# Small molecules in whole breast milk from women without HIV in Haiti [1-278 of 557]

Hand-expressed whole breast milk was collected once during the first six months of lactation from mothers without HIV in Haiti. These women served as the comparison group for mothers with HIV who were receiving antiretroviral therapy. The milk was extracted with methanol and profiled by untargeted liquid chromatography–tandem mass spectrometry using several methods in positive and negative ion mode.

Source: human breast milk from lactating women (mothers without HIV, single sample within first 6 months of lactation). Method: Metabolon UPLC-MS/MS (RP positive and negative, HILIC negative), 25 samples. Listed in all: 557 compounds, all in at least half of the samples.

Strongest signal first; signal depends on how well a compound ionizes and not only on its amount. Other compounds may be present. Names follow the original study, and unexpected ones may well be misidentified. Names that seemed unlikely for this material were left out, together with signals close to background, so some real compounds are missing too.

rank,compound,found in
1,Oleic acid or Vaccenic acid,25/25
2,Linoleic acid,25/25
3,Lauric acid,25/25
4,Glutamic acid,25/25
5,Palmitic acid,25/25
6,Glycerophosphocholine,25/25
7,Lactose,25/25
8,MG 16:0,25/25
9,Myristic acid,25/25
10,Palmitoleic acid,25/25
11,Capric acid,25/25
12,Phosphocholine,25/25
13,Citric acid,25/25
14,FA 18:3,25/25
15,Choline,25/25
16,Glutamine,25/25
17,MG 14:0,25/25
18,Arachidonic acid,25/25
19,Creatine,25/25
20,DG 18:1_18:2,25/25
21,Alanine,25/25
22,CAR 2:0,25/25
23,DG 16:0_18:2 (tentative),25/25
24,DG 18:2_18:2 (tentative),25/25
25,myo-Inositol,25/25
26,MG 18:1,25/25
27,Carnitine,25/25
28,Creatinine,25/25
29,Caprylic acid,25/25
30,PC 18:0_18:2 (tentative),25/25
31,SM 18:1;O2/24:0,25/25
32,SM 18:1;O2/24:1 or SM 18:2;O2/24:0 (tentative),25/25
33,FA 20:3,25/25
34,Proline,25/25
35,SM 18:1;O2/22:0 (tentative),25/25
36,PE 18:0_18:2 (tentative),25/25
37,MG 18:2,25/25
38,FA 14:1,25/25
39,Valine,25/25
40,DG 14:0_18:2 (tentative),25/25
41,Histidine,25/25
42,Threonic acid,25/25
43,Threonine,25/25
44,Leucine,25/25
45,DG 18:2_18:3 (tentative),25/25
46,Arginine,25/25
47,DG 16:0_18:1 (tentative),25/25
48,Lysine,25/25
49,PC 16:0_18:2,25/25
50,Isoleucine,25/25
51,SM 38:1;O2 (tentative),25/25
52,FA 20:2,25/25
53,Pantothenic acid,25/25
54,Phenylalanine,25/25
55,EPA,25/25
56,Serine,25/25
57,PC 16:0_16:0,25/25
58,DG 16:0_18:3 (tentative),25/25
59,DG 18:1_18:1 (tentative),25/25
60,MG 12:0 (tentative),25/25
61,Aconitic acid,25/25
62,Glyceric acid,25/25
63,PC 16:0_18:1,25/25
64,SM 34:1;O2,25/25
65,alpha-Tocopherol,25/25
66,DG 18:1_20:4 (tentative),25/25
67,PS 18:0_18:2,25/25
68,DG 18:2_20:4 (tentative),25/25
69,DG 18:2_22:6 (tentative),25/25
70,SM 18:1;O2/18:0,25/25
71,Glycerol,25/25
72,FA 20:1,25/25
73,Phosphate,25/25
74,DG 34:3 (tentative),25/25
75,Betaine,25/25
76,Hippuric acid,25/25
77,Succinic acid,25/25
78,FA 16:2,25/25
79,PE 18:0_18:1,25/25
80,2'-Fucosyllactose,21/25
81,Caproic acid,25/25
82,FA 22:5,25/25
83,FA 12:1,25/25
84,Glucose,25/25
85,Docosahexaenoic acid,25/25
86,FA 17:1,25/25
87,Aspartic acid,25/25
88,Citrulline,25/25
89,FA 14:2 (tentative),25/25
90,DG 16:0_20:4 (tentative),25/25
91,Malic acid,25/25
92,Pyroglutamic acid,25/25
93,3-Fucosyllactose,25/25
94,MG 16:1 (tentative),24/25
95,PC 16:0_18:0,25/25
96,PC 18:1_18:2 (tentative),25/25
97,CAR 4:0,25/25
98,Pipecolic acid,25/25
99,Glycine,25/25
100,FA 22:4,25/25
101,PE 18:1_18:2 (tentative),25/25
102,PE P-16:0/18:2 (tentative),25/25
103,DG 16:0_22:6 (tentative),25/25
104,Cholesterol,25/25
105,PE P-16:0/20:4 (tentative),25/25
106,Tyrosine,25/25
107,2-Oxoglutaric acid,25/25
108,Uridine,25/25
109,DG 18:0_18:2 (tentative),25/25
110,Lactic acid,25/25
111,LPE 18:0,25/25
112,Asparagine,25/25
113,Urea,25/25
114,SM 42:3;O2 (tentative),25/25
115,Cytidine,25/25
116,2-Aminobutyric acid,25/25
117,trans-4-Hydroxyproline,24/25
118,Stearidonic acid,25/25
119,DG 14:0_18:1 or DG 16:0_16:1 (tentative),25/25
120,DG 30:1 (tentative),25/25
121,PC 18:0_18:1,25/25
122,PC 14:0_16:0,25/25
123,SM 18:1;O2/23:0 (tentative),25/25
124,PE 16:0_18:1,25/25
125,PE P-18:0/18:2 (tentative),25/25
126,SM 18:1;O2/22:1 or SM 18:2;O2/22:0 or SM 16:1;O2/24:1 (tentative),25/25
127,"1,5-Anhydroglucitol",24/25
128,PS 18:0_18:1,25/25
129,PE P-16:0/18:1 (tentative),25/25
130,PE 18:0_20:4,25/25
131,13-HODE or 9-HODE,25/25
132,Heptadecanoic acid,25/25
133,DG 16:1_18:2 (tentative),25/25
134,Guanine,25/25
135,FA 10:1 (tentative),25/25
136,p-Cresol sulfate,25/25
137,SM 18:1;O2/14:0 or SM 16:1;O2/16:0 (tentative),25/25
138,Erythronic acid (tentative),25/25
139,Mead acid,25/25
140,Deoxycarnitine,25/25
141,gamma-Tocopherol or beta-Tocopherol,25/25
142,PE 16:0_18:2,25/25
143,2-Piperidone,25/25
144,S-Methylcysteine sulfoxide,25/25
145,Glycerophosphoethanolamine,25/25
146,7-Methylguanine,25/25
147,Butyric acid or Isobutyric acid,25/25
148,Pentadecanoic acid,25/25
149,2-Hydroxyglutaric acid,25/25
150,S-Methylcysteine,25/25
151,Ornithine,25/25
152,PC 18:0_20:4,25/25
153,Tryptophan,25/25
154,Lacto-N-tetraose,25/25
155,PE P-18:0/20:4 (tentative),25/25
156,Nicotinamide,25/25
157,CMP,25/25
158,FA 22:1,25/25
159,Taurine,25/25
160,DG 18:0_22:6 (tentative),25/25
161,DG 18:0_20:4 (tentative),25/25
162,PE P-18:0/18:1,25/25
163,3-Hydroxydodecanoic acid,25/25
164,PE 18:0_20:3 (tentative),25/25
165,Spermidine,25/25
166,Mannitol or Sorbitol,25/25
167,6'-Sialyllactose,25/25
168,Methionine sulfoxide,25/25
169,CAR 3:0,25/25
170,Lyxonic acid,25/25
171,PC 18:2_18:2,25/25
172,Lactulose,25/25
173,LPE 18:2 (tentative),25/25
174,Undecanoic acid,25/25
175,FA 19:1,25/25
176,Cystine,25/25
177,PE P-18:1/18:2 (tentative),24/25
178,3-Hydroxymyristic acid,25/25
179,MG 18:3,24/25
180,PC 16:0_16:1 (tentative),25/25
181,16-Hydroxyhexadecanoic acid,25/25
182,N-Acetylglucosamine or N-Acetylgalactosamine,25/25
183,LPC 18:0,25/25
184,LPE P-16:0 (tentative),25/25
185,Phenol sulfate,25/25
186,LPE 18:1,25/25
187,SM 18:0;O2/16:0 (tentative),25/25
188,Gluconic acid,25/25
189,PC 16:0_20:4,25/25
190,Glucuronic acid,25/25
191,Cer 18:1;O2/16:0,25/25
192,Pyridoxal,25/25
193,SM 36:0;O2 (tentative),25/25
194,Orotic acid,25/25
195,DG 32:1 (tentative),24/25
196,SM 18:0;O2/22:0 (tentative),25/25
197,MG 15:0,24/25
198,PI 18:0_20:3 (tentative),25/25
199,1-Methyladenosine,25/25
200,Uric acid,25/25
201,PE P-16:0/22:6 (tentative),25/25
202,PS 18:0_20:3 (tentative),25/25
203,SM 39:1;O2 (tentative),25/25
204,Isocitric acid,25/25
205,Cer 18:1;O2/18:0 (tentative),25/25
206,PE 18:0_22:6 (tentative),25/25
207,SM 38:0;O2 (tentative),25/25
208,5-Aminovaleric acid betaine,25/25
209,Lacto-N-fucopentaose II,25/25
210,Lactodifucotetraose,15/25
211,PE 18:1_20:4 (tentative),25/25
212,PC 18:0_20:3 (tentative),25/25
213,Cer 38:1;O2 (tentative),24/25
214,Gulonic acid (tentative),25/25
215,FA 22:2,25/25
216,DG 16:0_16:0 (tentative),24/25
217,"N,N-Dimethyl-Pro-Pro",23/25
218,LPE 16:0,25/25
219,SM 38:2;O2 (tentative),25/25
220,FA 16:3,25/25
221,beta-Alanine,25/25
222,Trimethylamine N-oxide,25/25
223,Arabonic acid or Xylonic acid,25/25
224,SM 18:1;O2/18:1 or SM 18:2;O2/18:0,25/25
225,3-Hydroxydecanoic acid,25/25
226,LPC 16:0,25/25
227,PS 18:0_22:6 (tentative),25/25
228,Phosphoethanolamine,25/25
229,PE 16:0_18:0 (tentative),25/25
230,MG 22:6,24/25
231,MG 20:3,24/25
232,Oxalic acid,25/25
233,PE 18:0_22:5 (tentative),25/25
234,gamma-Tocotrienol,24/25
235,Trigonelline,25/25
236,DG 18:3_18:3 (tentative),23/25
237,LPE P-18:1 (tentative),25/25
238,PE 18:0_22:4 (tentative),25/25
239,PE 18:2_18:2 (tentative),25/25
240,3-Methylhistidine,25/25
241,Desmosterol,25/25
242,SM 41:2;O2 (tentative),25/25
243,Nonanoic acid,25/25
244,Arabitol or Xylitol,25/25
245,Ascorbic acid,19/25
246,LPC 18:2,24/25
247,Fructose,25/25
248,Kynurenic acid,25/25
249,3'-Sialyllactose,25/25
250,cis-Urocanic acid,25/25
251,LPC 18:2 (tentative),25/25
252,Ribonic acid,25/25
253,PC P-16:0/18:2 (tentative),25/25
254,Dimethylglycine,25/25
255,HexCer 18:1;O2/16:0,25/25
256,CAR 6:0,25/25
257,SM 18:0;O2/14:0 (tentative),25/25
258,PE 16:0_20:4 (tentative),25/25
259,MG 20:4,23/25
260,ADMA or SDMA,25/25
261,FAHFA 18:2/18:0 (tentative),21/25
262,Carotene diol,25/25
263,Glycerol 3-phosphate,25/25
264,3-Hydroxyoctanoic acid,25/25
265,HexCer 18:1;O2/18:0,25/25
266,PC O-16:0/18:2 (tentative),25/25
267,LPC 16:0 (tentative),23/25
268,2-Hydroxy-3-methylbutyric acid,25/25
269,Mannonic acid (tentative),25/25
270,LPE P-18:0 (tentative),25/25
271,N5-Acetylornithine,25/25
272,3-Hydroxy-3-methylglutaric acid,25/25
273,PC 16:0_18:3 (tentative),25/25
274,Cholest-4-en-3-one,25/25
275,Catechol sulfate,25/25
276,Ribitol,25/25
277,Galactonic acid,25/25
278,SM 40:3;O2 (tentative),25/25

Free fatty acids lead the list, including oleic, linoleic and palmitic acids alongside the medium-chain lauric and capric acids that the mammary gland makes itself. Free fatty acids can also be released from milk triglycerides by lipolysis after collection. Glutamic acid is the leading free amino acid, and lactose, monoacylglycerols, diacylglycerols and human milk oligosaccharides such as 2'-fucosyllactose and lacto-N-tetraose are also detected.